**Bile acid composition of cecal contents from chow-fed male C57BL/6J mice**

Cecal contents were taken from male C57BL/6J mice fed a standard chow diet ad libitum for 12 weeks, after an overnight fast. Bile acids were measured by targeted liquid chromatography–tandem mass spectrometry. In the gut, bacteria deconjugate the bile acids secreted by the liver and convert them into secondary forms such as deoxycholic and lithocholic acid.

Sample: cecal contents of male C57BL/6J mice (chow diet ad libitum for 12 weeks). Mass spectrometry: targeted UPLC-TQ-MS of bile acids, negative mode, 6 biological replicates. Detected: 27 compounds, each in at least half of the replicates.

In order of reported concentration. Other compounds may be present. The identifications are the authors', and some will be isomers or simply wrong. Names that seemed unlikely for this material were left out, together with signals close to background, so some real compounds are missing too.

- Deoxycholic acid
- omega-Muricholic acid
- beta-Muricholic acid
- alpha-Muricholic acid
- Hyodeoxycholic acid
- Taurocholic acid
- Tauro-omega-muricholic acid
- Cholic acid
- Tauro-beta-muricholic acid
- 7-Ketodeoxycholic acid
- Lithocholic acid
- Tauro-alpha-muricholic acid
- Dehydrolithocholic acid
- Ursodeoxycholic acid
- 3-Oxocholic acid
- Chenodeoxycholic acid
- Hyocholic acid
- Taurodeoxycholic acid
- Isoursodeoxycholic acid
- Taurochenodeoxycholic acid
- Tauroursodeoxycholic acid
- Glycocholic acid
- Glycodeoxycholic acid
- Taurolithocholic acid
- 6,7-Diketolithocholic acid
- Isodeoxycholic acid
- Glycochenodeoxycholic acid

Unconjugated bile acids dominate, led by the secondary bile acid deoxycholic acid and by the mouse-specific muricholic acids. Omega-muricholic acid is a bacterial epimerization product of beta-muricholic acid. Glycine conjugates are minor, as expected in mice, which conjugate bile acids mainly with taurine.